**Metabolites identified in human urine from older adults by negative-mode LC-MS**

Midstream urine was collected at a hospital from adults over 50, including people with Alzheimer's disease, people with mild cognitive impairment and cognitively normal controls. Small molecules were extracted with cold methanol and profiled by untargeted reversed-phase liquid chromatography with high-resolution mass spectrometry in negative ion mode. The list pools identifications from all participants and gives no amounts.

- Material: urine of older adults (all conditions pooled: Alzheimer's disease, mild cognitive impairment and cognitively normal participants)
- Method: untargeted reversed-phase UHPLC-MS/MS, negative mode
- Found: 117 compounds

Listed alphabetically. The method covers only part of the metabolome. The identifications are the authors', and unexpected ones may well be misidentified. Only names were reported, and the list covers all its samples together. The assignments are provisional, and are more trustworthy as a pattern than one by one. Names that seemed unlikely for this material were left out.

- 1,3,7-Trimethyluric acid
- 2'-Deoxyinosine
- 2-Aminoadipic acid
- 2-Furoic acid
- 2-Furoylglycine
- 2-Hydroxy-3-methylbutyric acid
- 2-Hydroxyisocaproic acid
- 2-Methylguanosine
- 2-Oxoglutaric acid
- 3-Hydroxy-3-methylglutaric acid
- 3-Hydroxybenzoic acid
- 3-Hydroxybutyric acid
- 3-Methoxy-4-hydroxyphenylglycol sulfate
- 3-Methyl-2-oxobutanoic acid
- 3-Methylglutaric acid
- 3-Methylhistidine
- 4-Acetamidobutanoic acid
- 4-Guanidinobutanoic acid
- 4-Hydroxybenzoic acid
- 4-Hydroxymandelic acid
- 5-Hydroxylysine
- Acetaminophen glucuronide
- Adenine
- Allantoin
- Androsterone glucuronide
- Anserine
- Arabitol
- Arginine
- Ascorbic acid
- Asp-Phe
- Asparagine
- Aspartic acid
- Azelaic acid
- Benzoic acid
- Caffeic acid
- Capric acid
- Capryloylglycine
- Carbamoylaspartic acid
- Catechol
- cGMP
- Chenodeoxycholic acid
- Chenodeoxycholic acid 3-glucuronide
- cis-Aconitic acid
- Citric acid
- Citrulline
- Cystathionine
- Cystine
- Deoxycholic acid
- Dimethylarginine
- Dodecanedioic acid
- Epitestosterone glucuronide
- Ethyl glucuronide
- Galactitol
- Gentisic acid
- Glucaric acid
- Gluconic acid
- Glutamic acid
- Glyceric acid
- Glycocholic acid
- Glycoursodeoxycholic acid
- Hexanoylglycine
- Histidine
- Homovanillic acid
- Hydrocinnamic acid
- Indolelactic acid
- Indoxyl sulfate
- Isobutyrylglycine
- Lauric acid
- Leu-Pro
- Malic acid
- Mannose
- Methylmalonic acid
- Methylsuccinic acid
- Mevalonic acid
- N-Acetylalanine
- N-Acetylarginine
- N-Acetylasparagine
- N-Acetylaspartic acid
- N-Acetylglucosamine
- N-Acetylglutamic acid
- N-Acetylneuraminic acid
- N-Acetylphenylalanine
- N-Acetyltryptophan
- N-Acetylvaline
- N2,N2-Dimethylguanosine
- N4-Acetylcytidine
- Nonanoic acid
- Ornithine
- Orotic acid
- Phenylglyoxylic acid
- Picolinic acid
- Pimelic acid
- Protocatechuic acid
- Pseudouridine
- Quinic acid
- Riboflavin
- Ribose
- Saccharin
- Salicyluric acid
- Serine
- Suberic acid
- Succinic acid
- Sucrose
- Tartaric acid
- Taurine
- Testosterone sulfate
- Tetradecanedioic acid
- Threonic acid
- Threonine
- Thymidine
- Tiglylglycine
- Tyrosine
- Uric acid
- Uridine
- Vanillylmandelic acid
- Xanthine
- Xanthurenic acid

Negative-mode detection favours organic acids, so the list is rich in citric acid cycle intermediates such as citric, cis-aconitic, 2-oxoglutaric, succinic and malic acids, along with acylglycines, dicarboxylic acids and conjugated bile acids and steroids. Many entries come from diet, gut microbes or medication rather than human metabolism, including caffeine-derived 1,3,7-trimethyluric acid, quinic acid, 2-furoylglycine, saccharin, ethyl glucuronide and acetaminophen glucuronide. Urine composition varies with hydration, diet and drug use, so a compound's presence here says little about disease status on its own.